Metabolites identified in adult mouse testis by untargeted LC-MS (positive ion mode)

Adult male mice were either chronically exposed to 6PPD-quinone, an ozone-derived transformation product of a tire rubber antioxidant, or left unexposed. Whole testes were then extracted and analysed by untargeted liquid chromatography–mass spectrometry. The list gives the metabolites annotated in positive ion mode across all animals together, without amounts.

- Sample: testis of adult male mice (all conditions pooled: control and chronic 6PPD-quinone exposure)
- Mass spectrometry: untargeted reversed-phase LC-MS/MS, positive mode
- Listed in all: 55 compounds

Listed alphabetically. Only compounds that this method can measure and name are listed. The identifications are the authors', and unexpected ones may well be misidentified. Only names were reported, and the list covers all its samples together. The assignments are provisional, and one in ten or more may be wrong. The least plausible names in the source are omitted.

- 1-Methyladenosine
- 13-HODE
- 5'-Methylthioadenosine
- 5-Hydroxylysine
- 7-Methylguanosine
- 9,10-DiHOME
- Acetylcholine
- Adenosine
- ADMA
- ADP
- CAR 10:0
- CAR 16:0
- CAR 3:0
- CAR 4:0
- Carnitine
- Citrulline
- Creatine
- Cys-Gly
- Cytidine
- Fructose 1,6-bisphosphate
- GDP
- Glutamic acid
- Glutathione disulfide
- Glycerophosphocholine
- Guanosine
- Inosine
- Isoleucine
- Kynurenine
- LPC 16:0
- Lysine
- N-Acetylaspartylglutamic acid
- N-Acetylneuraminic acid
- N6-Methyllysine
- N8-Acetylspermidine
- Nicotinamide
- Ornithine
- Pantothenic acid
- Phenylalanine
- Phosphocholine
- Proline
- Pyroglutamic acid
- Riboflavin
- S-Adenosylhomocysteine
- S-Adenosylmethionine
- Serine
- Spermidine
- Spermine
- Sphinganine
- Taurine
- Thiamine
- Tryptophan
- UDP
- Uridine
- Valine
- Xanthine

Free carnitine and several acylcarnitines (CAR 3:0, 4:0, 10:0 and 16:0) are identified, which fits the fatty acid oxidation machinery of the tissue. The list also takes in the polyamines spermidine and spermine with N8-acetylspermidine, and S-adenosylmethionine with its products S-adenosylhomocysteine (from methyl transfer) and 5'-methylthioadenosine (from polyamine synthesis). Glutathione disulfide and Cys-Gly point to glutathione turnover.